== Telenomus remus pupae after 4 h at 14 °C versus 26 °C: positive-mode metabolites ==

Pupae of the biocontrol wasp Telenomus remus, developing inside fall armyworm eggs, were exposed to 14 °C or to the 26 °C control temperature for 4 h. They were then dissected out and profiled as whole bodies by reverse-phase LC-MS in positive ion mode. Acylcarnitines are the form in which fatty acids are carried into mitochondria for oxidation.

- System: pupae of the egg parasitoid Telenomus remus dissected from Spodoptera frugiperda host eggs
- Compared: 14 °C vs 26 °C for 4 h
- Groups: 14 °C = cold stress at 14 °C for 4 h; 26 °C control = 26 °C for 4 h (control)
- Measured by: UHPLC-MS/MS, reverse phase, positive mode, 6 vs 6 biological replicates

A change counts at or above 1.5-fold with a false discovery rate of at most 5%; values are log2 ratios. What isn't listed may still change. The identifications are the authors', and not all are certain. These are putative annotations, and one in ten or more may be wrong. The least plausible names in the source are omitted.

Of 82 compounds tested, 3 were higher and none lower in “14 °C” than in “26 °C control”.

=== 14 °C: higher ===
- CAR 18:0: +0.9, 6/6 agree
- CAR 16:0: +0.8, 6/6 agree
- AMP: +0.7, 6/6 agree

All three changes are increases, and none exceeds twofold. Two of them are the long-chain acylcarnitines stearoylcarnitine (CAR 18:0) and palmitoylcarnitine (CAR 16:0); the third is AMP. The study describes three replicates of 1000 pooled pupae per treatment, so the six samples per group are likely repeat measurements of fewer independent samples.